DG 32:2

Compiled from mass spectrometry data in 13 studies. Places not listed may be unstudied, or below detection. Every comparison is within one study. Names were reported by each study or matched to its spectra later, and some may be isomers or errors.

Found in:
skeletal muscle (Homo sapiens); 1 study
heart left ventricle (Homo sapiens); 1 study
neuroblastoma PDX-derived organoid cells (Homo sapiens); 1 study
breast milk (Homo sapiens); 1 study
blood plasma (Homo sapiens); 1 study
OVCAR-8 cells (Homo sapiens); 1 study
gastrocnemius muscle (Mus musculus); 1 study
heart (Mus musculus); 1 study
brown adipose tissue (Mus musculus); 1 study
cultured cells (Mycolicibacterium smegmatis); 1 study
cultured cells (Saccharomyces cerevisiae); 1 study

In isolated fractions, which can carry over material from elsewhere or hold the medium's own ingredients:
abdomen, cuticle surface (Drosophila melanogaster); 1 study
adult, cuticle surface (Drosophila melanogaster); 1 study
hepatocytes, lipid droplets (Mus musculus); 1 study

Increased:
human OVCAR-8 ovarian carcinoma cells | MMD knockout (empty vector) vs non-targeting control | 2× (n=3)
human OVCAR-8 ovarian carcinoma cells | MBOAT7 sgRNA vs non-targeting sgRNA, both with MMD overexpression | 1.6× (n=3)